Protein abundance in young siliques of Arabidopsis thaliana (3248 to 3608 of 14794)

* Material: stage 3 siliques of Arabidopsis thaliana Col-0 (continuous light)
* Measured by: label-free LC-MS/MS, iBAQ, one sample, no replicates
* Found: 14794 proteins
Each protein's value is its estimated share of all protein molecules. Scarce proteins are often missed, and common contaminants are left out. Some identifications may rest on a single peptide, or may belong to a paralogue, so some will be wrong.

At3g23450 (Uncharacterized protein At3g23450): 43 ppm; UGD1 (UDP-glucose 6-dehydrogenase 1): 43 ppm; HDA15 (Histone deacetylase 15): 43 ppm; PER2: 43 ppm; FLN1 (Fructokinase-like 1, chloroplastic): 42 ppm; At3g18580 ((thale cress) hypothetical protein): 42 ppm; At3g51140 (DnaJ (DUF3353)): 42 ppm; CSN8 (COP9 signalosome complex subunit 8): 42 ppm; NCBP (Eukaryotic translation initiation factor NCBP): 42 ppm; At4g17560 (Large ribosomal subunit protein bL19cz): 42 ppm; At2g33840 (Tyrosine--tRNA ligase 1, cytoplasmic): 42 ppm; FAX1 (Protein FATTY ACID EXPORT 1, chloroplastic): 42 ppm; At3g20100 (Uncharacterized protein): 42 ppm; CAD4 (Cinnamyl alcohol dehydrogenase 4): 42 ppm; MOR1 (Protein MOR1): 42 ppm; At4g12130 (Putative transferase At4g12130, mitochondrial): 42 ppm; At4g02480 (Uncharacterized protein At4g02480): 42 ppm; At1g79260 (Peroxynitrite isomerase Rv2717c): 42 ppm; At3g05100 (Methyltransferase type 12 domain-containing protein): 42 ppm; FEN1 (Flap endonuclease 1): 42 ppm; HCF164 (Thioredoxin-like protein HCF164, chloroplastic): 42 ppm; PUX8 (Plant UBX domain-containing protein 8): 42 ppm.
COG5 (Conserved oligomeric Golgi complex subunit 5): 42 ppm; IMK2 (Probably inactive leucine-rich repeat receptor-like protein kinase IMK2): 42 ppm; SBT2.6 (Subtilisin-like protease SBT2.6): 42 ppm; At2g18910 (Hydroxyproline-rich glycoprotein family protein): 42 ppm; At5g11680 (Classical AGP protein): 42 ppm; TRN2 (Protein TORNADO 2): 42 ppm; CBP20 (Nuclear cap-binding protein subunit 2): 42 ppm; PYD2 (Dihydropyrimidinase): 42 ppm; AT1G36390: 42 ppm; MTERF4 (Transcription termination factor MTERF4, chloroplastic): 42 ppm; PME68 (Probable pectinesterase 68): 42 ppm; At1g43560 (Thioredoxin Y2, chloroplastic): 42 ppm; TIC21 (Protein TIC 21, chloroplastic): 42 ppm; QQT2 (GPN-loop GTPase QQT2): 42 ppm; SAC7 (Phosphoinositide phosphatase SAC7): 42 ppm; PROPEP1 (Precursor of elicitor peptide 1): 42 ppm; XXT1 (Xyloglucan 6-xylosyltransferase 1): 42 ppm; At4g03020 (Transducin family protein): 42 ppm; At3g04780 (PITH domain-containing protein At3g04780): 42 ppm; SCAMP3 (Secretory carrier-associated membrane protein 3): 42 ppm; SNF4 (Sucrose nonfermenting 4-like protein): 42 ppm; EXPA5 (Expansin-A5): 42 ppm.
NUP155 (Nuclear pore complex protein NUP155): 42 ppm; At5g47570 (NADH dehydrogenase [ubiquinone] 1 beta subcomplex subunit 8, mitochondrial): 42 ppm; RPS17C (Small ribosomal subunit protein eS17x): 42 ppm; AT5G08450: 42 ppm; At1g80500 (Trafficking protein particle complex subunit 2): 42 ppm; At2g45060 (Alanine-tRNA ligase): 42 ppm; GPX8 (Probable glutathione peroxidase 8): 42 ppm; GLP10 (Germin-like protein subfamily 2 member 4): 42 ppm; RABA1A (Ras-related protein RABA1a): 42 ppm; ORRM6 (Organelle RRM domain-containing protein 6, chloroplastic): 42 ppm; ELI5 (Phenylacetaldehyde synthase): 42 ppm; SCY2 (Preprotein translocase subunit SCY2, chloroplastic): 42 ppm; TAT (Tyrosine aminotransferase): 42 ppm; At2g30880 (Uncharacterized protein At2g30880): 42 ppm; At1g50920 (Nucleolar GTP-binding protein 1): 42 ppm; AT5G64670: 42 ppm; At1g43900 (Probable protein phosphatase 2C 11): 41 ppm; THY-1 (Bifunctional dihydrofolate reductase-thymidylate synthase 1): 41 ppm; HSP90-4 (Heat shock protein 90-4): 41 ppm; TMK3 (Receptor-like kinase TMK3): 41 ppm; At5g14240 (Uncharacterized protein At5g14240): 41 ppm; At1g69250 (Uncharacterized protein): 41 ppm.
RIBA1 (Bifunctional riboflavin biosynthesis protein RIBA 1, chloroplastic): 41 ppm; AT3G13180: 41 ppm; CAO (Signal recognition particle 43 kDa protein, chloroplastic): 41 ppm; At3g05280 (Protein YIP): 41 ppm; At2g25355 (Ribosomal RNA-processing protein 40): 41 ppm; CTN (Splicing factor Cactin): 41 ppm; At3g62110 (AT3g62110): 41 ppm; LAMP1 (Probable glutamate carboxypeptidase LAMP1): 41 ppm; At5g62290 (Chloride conductance regulatory protein ICln): 41 ppm; GPAT8 (Probable glycerol-3-phosphate acyltransferase 8): 41 ppm; NRPB10 (DNA-directed RNA polymerases II, IV and V subunit 10): 41 ppm; PRR1 (Pinoresinol reductase 1): 41 ppm; VHA-B2 (V-type proton ATPase subunit B2): 41 ppm; At1g20970 (Calponin-like domain protein): 41 ppm; ND1 (NADH-ubiquinone oxidoreductase chain 1): 41 ppm; AT3G56750: 41 ppm; At2g06090 (S-protein homolog): 41 ppm; OHP2 (Light-harvesting complex-like protein OHP2, chloroplastic): 41 ppm; PER3 (Peroxidase 3): 41 ppm; At2g16930 (50S ribosomal protein L27): 41 ppm; STY17 (Serine/threonine-protein kinase STY17): 41 ppm; At1g66530 (Arginine--tRNA ligase, cytoplasmic): 41 ppm.
PSRP6 (Large ribosomal subunit protein cL38): 41 ppm; TIC22L (Protein TIC 22-like, chloroplastic): 41 ppm; At2g34160 (Uncharacterized protein At2g34160): 41 ppm; At5g47840 (Adenylate kinase 2, chloroplastic): 41 ppm; COX17-2 (Cytochrome c oxidase copper chaperone 2): 41 ppm; DEGP8 (Protease Do-like 8, chloroplastic): 41 ppm; RANGAP2 (RAN GTPase-activating protein 2): 41 ppm; At5g14430 (Probable methyltransferase PMT9): 41 ppm; GEM (GLABRA2 expression modulator): 41 ppm; At1g65020 (At1g65020): 41 ppm; At1g80890 ((thale cress) hypothetical protein): 41 ppm; MOCS3 (Adenylyltransferase and sulfurtransferase MOCS3): 41 ppm; EMB1796 (Pentatricopeptide repeat-containing protein At3g49240, mitochondrial): 41 ppm; MVD2 (Diphosphomevalonate decarboxylase MVD2, peroxisomal): 41 ppm; PGLP2 (Phosphoglycolate phosphatase 2): 41 ppm; At1g16810 ((thale cress) hypothetical protein): 41 ppm; At4g40042 (Signal peptidase complex subunit 1): 41 ppm; GB1 (Guanine nucleotide-binding protein subunit beta): 41 ppm; At4g25680 (PPPDE domain-containing protein): 41 ppm; NUDT19 (Nudix hydrolase 19, chloroplastic): 41 ppm; At2g20060 (Large ribosomal subunit protein uL4m): 41 ppm; At1g21630 (Calcium-binding EF hand family protein): 41 ppm.
DAD1 (Dolichyl-diphosphooligosaccharide--protein glycosyltransferase subunit DAD1): 41 ppm; At3g15980 (Coatomer subunit beta'-3): 41 ppm; At4g39860 (DUF4057 domain-containing protein): 41 ppm; VSR2 (Vacuolar-sorting receptor 2): 40 ppm; At5g02280 (Trafficking protein particle complex subunit): 40 ppm; ASN1 (Asparagine synthetase [glutamine-hydrolyzing] 1): 40 ppm; At4g12790 (GPN-loop GTPase 3): 40 ppm; ISCA (Iron-sulfur assembly protein IscA, chloroplastic): 40 ppm; SSL3 (Protein STRICTOSIDINE SYNTHASE-LIKE 3): 40 ppm; At4g38930 (Ubiquitin fusion degradation UFD1 family protein): 40 ppm; At5g09620 (Octicosapeptide/Phox/Bem1p family protein): 40 ppm; rpoC2 (DNA-directed RNA polymerase subunit beta''): 40 ppm; SUN2 (SUN domain-containing protein 2): 40 ppm; INVB (Probable alkaline/neutral invertase B): 40 ppm; AGD7 (ADP-ribosylation factor GTPase-activating protein AGD7): 40 ppm; FBA5 (Fructose-bisphosphate aldolase 5, cytosolic): 40 ppm; OVA1 (Methionine--tRNA ligase, chloroplastic/mitochondrial): 40 ppm; At3g59780 (Rhodanese/Cell cycle control phosphatase superfamily protein): 40 ppm; KDSA2 (2-dehydro-3-deoxyphosphooctonate aldolase 2): 40 ppm; BGAL9 (Beta-galactosidase 9): 40 ppm; At5g22080 (Chaperone DnaJ-domain superfamily protein): 40 ppm; JAL5 (Jacalin-related lectin 5): 40 ppm.
YCF37: 40 ppm; At1g55090 (Glutamine-dependent NAD(+) synthetase): 40 ppm; ATARFC1: 40 ppm; CPSF100 (Cleavage and polyadenylation specificity factor subunit 2): 40 ppm; PTAC6 (PLASTID TRANSCRIPTIONALLY ACTIVE protein 6, chloroplastic): 40 ppm; AT5G51400: 40 ppm; At5g16400 (Thioredoxin F2, chloroplastic): 40 ppm; MCCB (Methylcrotonoyl-CoA carboxylase beta chain, mitochondrial): 40 ppm; At3g14920 (Peptide N-acetyl-beta-D-glucosaminyl asparaginase amidase A N-terminal domain-containing protein): 40 ppm; LIG1 (DNA ligase 1): 40 ppm; At1g26740 (Large ribosomal subunit protein bL32m): 40 ppm; NANMT1 (Nicotinate N-methyltransferase 1): 40 ppm; PKL (CHD3-type chromatin-remodeling factor PICKLE): 40 ppm; At5g16040 (At5g16040): 40 ppm; MIF2 (Mini zinc finger protein 2): 40 ppm; SR30 (Serine/arginine-rich splicing factor SR30): 40 ppm; At3g01520 (Universal stress protein A-like protein): 40 ppm; At1g16860 (Uncharacterized membrane protein At1g16860): 40 ppm; At1g63610 (Uncharacterized protein): 40 ppm; YAO (U3 snoRNP-associated protein-like YAO): 40 ppm; FPS2 (Farnesyl pyrophosphate synthase 2): 40 ppm; At3g26560 (Probable pre-mRNA-splicing factor ATP-dependent RNA helicase DEAH5): 40 ppm.
HRD3A (ERAD-associated E3 ubiquitin-protein ligase component HRD3A): 40 ppm; GET3B (ATPase GET3B): 40 ppm; VAMP714 (Vesicle-associated membrane protein 714): 40 ppm; At2g47850 (Zinc finger CCCH domain-containing protein 32): 39 ppm; PDLP3 (Plasmodesmata-located protein 3): 39 ppm; MTK (Methylthioribose kinase): 39 ppm; RDM16 (Protein RDM16): 39 ppm; SNX2A (Sorting nexin 2A): 39 ppm; At2g41600 (Mitochondrial glycoprotein family protein): 39 ppm; BOP1 (Ribosome biogenesis protein BOP1 homolog): 39 ppm; COR47 (Dehydrin COR47): 39 ppm; ndhS (NAD(P)H-quinone oxidoreductase subunit S, chloroplastic): 39 ppm; PIP (Proline iminopeptidase): 39 ppm; ISA3 (Isoamylase 3, chloroplastic): 39 ppm; At1g53645 (Uncharacterized protein At1g53645): 39 ppm; LCR19 (Defensin-like protein 183): 39 ppm; rpoB (DNA-directed RNA polymerase subunit beta): 39 ppm; At5g50840 (Alpha-taxilin-like protein): 39 ppm; At1g06960 (U2 small nuclear ribonucleoprotein B'' 2): 39 ppm; CHR11 (ISWI chromatin-remodeling complex ATPase CHR11): 39 ppm; ORP3B (Oxysterol-binding protein-related protein 3B): 39 ppm; CSN6B (COP9 signalosome complex subunit 6b): 39 ppm.
EIF(ISO)4G2 (Eukaryotic translation initiation factor isoform 4G-2): 39 ppm; EBM (Mannosylglycoprotein endo-beta-mannosidase): 39 ppm; GASA14 (Gibberellin-regulated protein 14): 39 ppm; ECA4 (Calcium-transporting ATPase 4, endoplasmic reticulum-type): 39 ppm; CDA6 (Cytidine deaminase 6): 39 ppm; At5g38980 (At5g38980): 39 ppm; At1g47278 (IMS import disulfide relay-system CHCH-CHCH-like Cx9C domain-containing protein): 39 ppm; At2g46780 (RRM domain-containing protein): 39 ppm; At1g16740 (50S ribosomal protein L20): 39 ppm; RALF23 (Rapid alkalinization factor 23): 39 ppm; At5g18400 (Anamorsin homolog): 39 ppm; TMN4 (Transmembrane 9 superfamily member 4): 39 ppm; AT5G42000: 39 ppm; AT4G15020: 39 ppm; At1g19110 (Inter-alpha-trypsin inhibitor heavy chain-like protein): 39 ppm; SPP (Stromal processing peptidase, chloroplastic): 39 ppm; UROS (Uroporphyrinogen-III synthase, chloroplastic): 39 ppm; PER55 (Peroxidase 55): 39 ppm; LSF2 (Phosphoglucan phosphatase LSF2, chloroplastic): 39 ppm; APUM2 (Pumilio homolog 2): 39 ppm; At5g03610 (GDSL esterase/lipase At5g03610): 39 ppm; AT1G32280: 39 ppm.
GRXC3 (Glutaredoxin-C3): 39 ppm; CENH3 (Histone H3-like centromeric protein CENH3): 39 ppm; OFUT15 (O-fucosyltransferase 15): 39 ppm; WLIN2A (LIM domain-containing protein WLIM2a): 39 ppm; At3g21400 (Dynein beta chain, ciliary protein): 39 ppm; At5g18200 (ADP-glucose phosphorylase): 39 ppm; ENODL9 (Early nodulin-like protein 9): 39 ppm; DRP3A (Dynamin-related protein 3A): 39 ppm; EXO70A1 (Exocyst complex component EXO70A1): 39 ppm; CLPS3 (Protein CLP1 homolog): 39 ppm; PER63 (Peroxidase 63): 39 ppm; MIA40 (Mitochondrial intermembrane space import and assembly protein 40 homolog): 39 ppm; At3g51000 (soluble epoxide hydrolase): 39 ppm; APK1 (Adenylyl-sulfate kinase 1, chloroplastic): 39 ppm; ENT1 (Equilibrative nucleotide transporter 1): 39 ppm; At1g08530 (Chitinase-like protein): 38 ppm; At4g35165 (Egg cell-secreted-like protein (DUF1278)): 38 ppm; At1g73610 (GDSL esterase/lipase At1g73610): 38 ppm; DRP2A (Dynamin-2A): 38 ppm; RTNLB6 (Reticulon-like protein B6): 38 ppm; CLASP (CLIP-associated protein): 38 ppm; At5g54062 (Egg cell-secreted-like protein): 38 ppm.
CPSF160 (Cleavage and polyadenylation specificity factor subunit 1): 38 ppm; At1g28580 (GDSL esterase/lipase At1g28580): 38 ppm; At5g06830 (CDK5RAP3 protein homolog): 38 ppm; AT5G23760: 38 ppm; At5g41770 (Crooked neck protein, putative / cell cycle protein): 38 ppm; At3g17930 (DAC): 38 ppm; At3g62560 (small monomeric GTPase): 38 ppm; At4g32940 (Vacuolar-processing enzyme gamma-isozyme): 38 ppm; SYP121 (Syntaxin-121): 38 ppm; FYPP1 (Phytochrome-associated serine/threonine-protein phosphatase 1): 38 ppm; ATRPC14: 38 ppm; GC1 (Epimerase family protein SDR39U1 homolog, chloroplastic): 38 ppm; At2g35810 (Ureidoglycolate hydrolase): 38 ppm; At1g07040 (2-oxoadipate dioxygenase/decarboxylase, chloroplastic): 38 ppm; At5g64400 ((thale cress) hypothetical protein): 38 ppm; At3g04480 (Diphthine--ammonia ligase): 38 ppm; IGPS (Indole-3-glycerol phosphate synthase, chloroplastic): 38 ppm; At1g36730 (Probable eukaryotic translation initiation factor 5-1): 38 ppm; MCM7 (DNA replication licensing factor MCM7): 38 ppm; TTL (Uric acid degradation bifunctional protein TTL): 38 ppm; APE1: 38 ppm; PRF3 (Profilin-3): 38 ppm.
At1g29980 (Uncharacterized protein T1P2.9): 38 ppm; At5g52070 (Agenet domain-containing protein): 38 ppm; APC1 (Calcium-dependent mitochondrial ATP-magnesium/phosphate carrier protein 1): 38 ppm; At5g16870 (peptidyl-tRNA hydrolase): 38 ppm; LIP2 (Octanoyltransferase LIP2, mitochondrial): 38 ppm; At5g44620 (AT5G44620 protein): 38 ppm; DEK1 (DEK domain-containing chromatin-associated protein 1): 38 ppm; At5g58640 ((thale cress) hypothetical protein): 38 ppm; TAF15B (Transcription initiation factor TFIID subunit 15b): 38 ppm; At3g18760 (Translation elongation factor EF1B/ribosomal protein S6 family protein): 38 ppm; NFD5 (Small ribosomal subunit protein mS77 (rPPR2)): 38 ppm; RPS17D (Small ribosomal subunit protein eS17w): 38 ppm; At1g06900 (Nardilysin-like): 38 ppm; PRFB1 (Peptide chain release factor PrfB1, chloroplastic): 38 ppm; P23-2 (Co-chaperone protein p23-2): 38 ppm; At3g62010 (Metal ion-binding protein): 38 ppm; RPS7 (Small ribosomal subunit protein uS7m): 38 ppm; PP2AB2 (Serine/threonine protein phosphatase 2A 55 kDa regulatory subunit B beta isoform): 38 ppm; CYS5 (Cysteine proteinase inhibitor 5): 38 ppm; FREE1 (Protein FREE1): 38 ppm; At3g05760 (AT3g05760/F10A16_5): 38 ppm; At4g29240 (Cell wall hydroxyproline-rich glycoprotein): 38 ppm.
At3g15590 (Pentatricopeptide repeat-containing protein At3g15590, mitochondrial): 38 ppm; NUP58 (Nuclear pore complex protein NUP58): 38 ppm; SUN1 (SUN domain-containing protein 1): 38 ppm; AT5G08570: 38 ppm; At1g30070 (Calcyclin-binding protein): 38 ppm; At4g13720 (Inosine triphosphate pyrophosphatase): 38 ppm; PBE2 (Proteasome subunit beta type-5-B): 38 ppm; ABCG32 (ABC transporter G family member 32): 38 ppm; At1g47470 (ECA1 gametogenesis family protein (DUF784)): 37 ppm; ATP23 (Mitochondrial inner membrane protease ATP23): 37 ppm; 2ODDC23.1 (Homoarginine-6-hydroxylase 2-ODD-C23.1): 37 ppm; At5g11890 (EMB3135): 37 ppm; BZIP16 (bZIP transcription factor 16): 37 ppm; RFC5 (Replication factor C subunit 5): 37 ppm; RABB1B (Ras-related protein RABB1b): 37 ppm; At3g62710 (Uncharacterized protein): 37 ppm; CWINV1 (Beta-fructofuranosidase, insoluble isoenzyme CWINV1): 37 ppm; GSNAP (Gamma-soluble NSF attachment protein): 37 ppm; PTAC5 (Protein disulfide isomerase pTAC5, chloroplastic): 37 ppm; At5g65840 (Thioredoxin superfamily protein): 37 ppm; At2g37400 (Uncharacterized protein): 37 ppm; SBT5.4 (Subtilisin-like protease SBT5.4): 37 ppm.
At3g53180 (Nodulin / glutamate-ammonia ligase-like protein): 37 ppm; EGY2 (Probable zinc metalloprotease EGY2, chloroplastic): 37 ppm; PYRB (Aspartate carbamoyltransferase, chloroplastic): 37 ppm; At2g29340 (Tropinone reductase homolog At2g29340): 37 ppm; MSI5 (WD-40 repeat-containing protein MSI5): 37 ppm; PVA21 (Vesicle-associated protein 2-1): 37 ppm; AT5G42150: 37 ppm; At3g59980 ((thale cress) hypothetical protein): 37 ppm; SEC6 (Exocyst complex component SEC6): 37 ppm; GAUT7 (Probable galacturonosyltransferase 7): 37 ppm; At5g13140 (Pollen Ole e 1 allergen and extensin family protein): 37 ppm; At1g12800 (Uncharacterized protein At1g12800): 37 ppm; At2g16860 (Pre-mRNA-splicing factor SYF2): 37 ppm; PNM1 (Small ribosomal subunit protein mL104 (rPPR9)): 37 ppm; BON2 (Protein BONZAI 2): 37 ppm; At5g21950 (Alpha/beta-Hydrolases superfamily protein): 37 ppm; TBL39 (Protein trichome birefringence-like 39): 37 ppm; GAPC2 (Glyceraldehyde-3-phosphate dehydrogenase GAPC2, cytosolic): 37 ppm; RAR1 (Cysteine and histidine-rich domain-containing protein RAR1): 37 ppm; RPL2-N (Large ribosomal subunit protein uL2mz, N-terminal part): 37 ppm; IQD2 (Protein IQ-DOMAIN 2): 37 ppm; At1g22430 (Alcohol dehydrogenase-like 1): 37 ppm.
At5g03430 (FAD synthase): 37 ppm; PRP38 (Pre-mRNA-splicing factor 38): 37 ppm; At2g36290 (Alpha/beta-Hydrolases superfamily protein): 37 ppm; At5g56260 (Putative 4-hydroxy-4-methyl-2-oxoglutarate aldolase 3): 37 ppm; At3g24065 (Plant self-incompatibility protein S1 family): 37 ppm; At4g31140 (Glucan endo-1,3-beta-glucosidase 5): 37 ppm; TOM2A (Tobamovirus multiplication protein 2A): 37 ppm; ORLIKE (Protein ORANGE-LIKE, chloroplastic): 37 ppm; QUA2 (Probable pectin methyltransferase QUA2): 37 ppm; WDR12 (Ribosome biogenesis protein WDR12 homolog): 37 ppm; At2g02570 (Nucleic acid binding/RNA binding protein): 37 ppm; GUN4 (Tetrapyrrole-binding protein, chloroplastic): 37 ppm; At4g10050 (Protein phosphatase methylesterase 1): 37 ppm; AT5G51410: 37 ppm; EXO84B (Exocyst complex component EXO84B): 37 ppm; SWO1 (Protein SWOLLEN 1): 37 ppm; At2g38580 (Mitochondrial ATP synthase D chain-related protein): 37 ppm; SGPP (Haloacid dehalogenase-like hydrolase domain-containing protein Sgpp): 37 ppm; GTE4 (Transcription factor GTE4): 37 ppm; At5g66470 (GTPase ERA-like, chloroplastic): 37 ppm; At5g09390 (OCRE domain-containing protein): 37 ppm; EXPA13 (Expansin-A13): 37 ppm.
At3g46220 (E3 UFM1-protein ligase 1 homolog): 37 ppm; AIG2C (Protein AIG2 C): 37 ppm; SSL11 (Protein STRICTOSIDINE SYNTHASE-LIKE 11): 37 ppm; PDIL2-2 (Protein disulfide-isomerase like 2-2): 37 ppm; STA1 (Protein STABILIZED1): 37 ppm; At3g19340 (Aminopeptidase (DUF3754)): 37 ppm; At1g36050 (Uncharacterized protein At1g36050): 37 ppm; At4g32590 (2Fe-2S ferredoxin-type domain-containing protein): 37 ppm; SBE2.1 (1,4-alpha-glucan-branching enzyme 2-1, chloroplastic/amyloplastic): 37 ppm; HO1 (Heme oxygenase 1, chloroplastic): 37 ppm; AT3G08600: 37 ppm; CPK11 (Calcium-dependent protein kinase 11): 37 ppm; LACS7 (Long chain acyl-CoA synthetase 7, peroxisomal): 37 ppm; At1g53760 ((thale cress) hypothetical protein): 37 ppm; At5g57700 (Sialidase domain-containing protein): 37 ppm; PRE1 (Transcription factor PRE1): 37 ppm; At5g52420 (DUF7733 domain-containing protein): 37 ppm; AT3G24200: 37 ppm; HTD1 (Protein HEAT STRESS TOLERANT DWD 1): 37 ppm; At5g62210 (Embryo-specific protein 3): 37 ppm; At1g71691 (GDSL esterase/lipase At1g71691): 37 ppm; At1g04040 (At1g04040/F21M11_2): 37 ppm.
HEMA1 (Glutamyl-tRNA reductase 1, chloroplastic): 37 ppm; PMD1 (Peroxisomal and mitochondrial division factor 1): 37 ppm; At5g67150 (HXXXD-type acyl-transferase family protein): 37 ppm; BSK1 (Serine/threonine-protein kinase BSK1): 36 ppm; PTAC14 (Protein PLASTID TRANSCRIPTIONALLY ACTIVE 14): 36 ppm; POX1 (Proline dehydrogenase 1, mitochondrial): 36 ppm; PPD6 (PsbP domain-containing protein 6, chloroplastic): 36 ppm; At4g02250 (Plant invertase/pectin methylesterase inhibitor superfamily protein): 36 ppm; At3g01130 (ATP synthase E chain): 36 ppm.